Title: Tyr-Lys

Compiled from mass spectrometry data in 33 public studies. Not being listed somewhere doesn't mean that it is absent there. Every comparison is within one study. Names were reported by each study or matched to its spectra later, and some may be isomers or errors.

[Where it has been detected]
- feces (Mus musculus): 5 studies
- feces (Homo sapiens): 2 studies
- intestinal contents (Larimichthys crocea): 2 studies
- liver (Mus musculus): 2 studies
- hemolymph (Apis mellifera): 1 study
- jejunum (Bos grunniens): 1 study
- jejunum (Bos grunniens with Escherichia coli): 1 study
- jejunum (Bos grunniens with Escherichia coli with Pediococcus pentosaceus): 1 study
- blood plasma (Canis lupus familiaris): 1 study
- seed (Chenopodium quinoa): 1 study
- sperm (Crassostrea gigas): 1 study
- oocytes (Crassostrea gigas): 1 study
- liver (Eleutheronema tetradactylum): 1 study
- brain (Eleutheronema tetradactylum): 1 study
- intestine (Eleutheronema tetradactylum): 1 study
- cecal contents (Gallus gallus): 1 study
- jejunal contents (Gallus gallus): 1 study
- saliva (Homo sapiens): 1 study
- A2780/DDP cells (Homo sapiens): 1 study
- intestine (Mus musculus): 1 study
- gut contents (Mus musculus): 1 study
- intestinal contents (Mus musculus): 1 study
- intestinal contents (Mus musculus with Escherichia coli): 1 study
- gill (Penaeus vannamei): 1 study
- cecal contents (Rattus norvegicus): 1 study
- anther (Triticum aestivum with Fusarium graminearum): 1 study

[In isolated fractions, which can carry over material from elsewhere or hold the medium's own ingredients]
- cultured cells, culture medium (Enterococcus faecium): 1 study
- gastric cancer organoids, culture medium (Homo sapiens): 1 study
- cultured cells, culture medium (Rhizopus microsporus): 1 study

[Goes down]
- cisplatin-resistant human A2780/DDP ovarian cancer cells; cisplatin (10 µM, 24 h) vs control: 3.2-fold (n=3)
- LB broth culture supernatant for Sphingomonas paucimobilis; Sphingomonas paucimobilis-conditioned vs uninoculated LB medium: 4.2-fold (n=3)